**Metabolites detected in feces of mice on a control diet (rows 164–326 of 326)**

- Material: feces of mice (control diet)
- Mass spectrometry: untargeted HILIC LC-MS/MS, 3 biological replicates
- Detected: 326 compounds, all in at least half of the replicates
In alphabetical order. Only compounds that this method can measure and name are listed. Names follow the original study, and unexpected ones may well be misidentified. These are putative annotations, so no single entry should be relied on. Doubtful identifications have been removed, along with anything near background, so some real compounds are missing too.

- Lys-Ala
- Lys-Asn
- Lys-Asp
- Lys-Gln
- Lys-Glu
- Lys-Leu
- Lys-Pro
- Lys-Thr
- Lys-Val
- Lysine
- Malic acid
- Maltose
- Maltotriose
- Met-Ala
- Met-Pro
- Methionine
- Methionine sulfoxide
- Methylimidazoleacetic acid
- Methylsuccinic acid or Ethylmalonic acid
- MG 18:2
- myo-Inositol
- Myristic acid
- N-Acetylalanine
- N-Acetylarginine
- N-Acetylaspartic acid
- N-Acetylcadaverine
- N-Acetylgalactosamine
- N-Acetylglucosamine
- N-Acetylglutamic acid
- N-Acetylglutamine
- N-Acetylhistidine
- N-Acetylleucine
- N-Acetylmethionine
- N-Acetylneuraminic acid
- N-Acetylphenylalanine
- N-Acetylputrescine
- N-Acetylvaline
- N-Carbamoylputrescine
- N1-Methyl-2-pyridone-5-carboxamide
- N2-Acetylornithine
- N6,N6,N6-Trimethyllysine
- N6-Acetyllysine
- Nicotinamide
- Nicotinic acid
- Oleic acid
- Ornithine
- Orotic acid
- Oxalic acid
- p-Cresol sulfate
- Palmitic acid
- Palmitoleic acid
- Pantetheine
- Pantothenic acid
- PC 16:0_16:1
- PC 16:0_18:1
- PC 16:0_22:6
- PC 18:0_20:4
- PC 18:0_22:6
- PC 18:1_18:1
- PC 38:3
- PE 16:0_18:1
- PE 16:0_20:4
- PE 16:0_22:6
- PE 18:0_18:2
- PE 18:0_20:4
- PE 18:1_20:4
- PE 18:2_18:2
- PE 34:2
- Pentadecanoic acid
- Phe-Arg
- Phe-Asn
- Phe-Gln
- Phe-Gly
- Phe-Leu or Leu-Phe
- Phe-Lys
- Phe-Phe
- Phe-Pro
- Phe-Thr
- Phe-Val
- Phenol sulfate
- Phenylalanine
- Phenylpyruvic acid or 4-Hydroxycinnamic acid
- Phosphocholine
- PI 16:0_18:2
- Pipecolic acid
- Pro-Ala
- Pro-Arg
- Pro-Gln
- Pro-Glu
- Pro-His
- Pro-Hyp
- Pro-Ile
- Pro-Leu
- Pro-Met
- Pro-Phe
- Pro-Pro
- Pro-Thr
- Pro-Val
- Proline
- Propionic acid
- PS 18:0_18:1
- Pseudouridine
- Pyridoxal
- Pyridoxine
- Pyroglutamic acid
- Pyruvic acid
- Riboflavin
- S-Adenosylmethionine
- Sebacic acid
- Ser-Ala
- Ser-Glu
- Ser-Leu
- Ser-Phe
- Ser-Pro
- Ser-Ser
- Serine
- SM 34:1;O2
- SPB 18:0;O2
- Sphingosine
- Stachydrine
- Suberic acid
- Sucrose
- Taurine
- Tauro-beta-muricholic acid
- Taurocholic acid
- Taurodeoxycholic acid
- Taurolithocholic acid
- Thiamine
- Thr-Ala
- Thr-Arg
- Thr-Leu
- Thr-Ser
- Thr-Thr
- Threonine
- Thymidine
- Thymine
- Trigonelline
- Trp-Pro
- Tryptamine
- Tryptophan
- Tyr-Ala
- Tyr-His
- Tyr-Ile
- Tyr-Pro
- Tyr-Val
- Tyramine
- Tyrosine
- Uracil
- Uric acid
- Uridine
- Urobilin
- Urocanic acid
- Val-Ala
- Val-Arg
- Val-Asp
- Val-Gly
- Val-Met
- Val-Pro
- Val-Ser
- Val-Val
- Valine
- Xanthine
- Xanthosine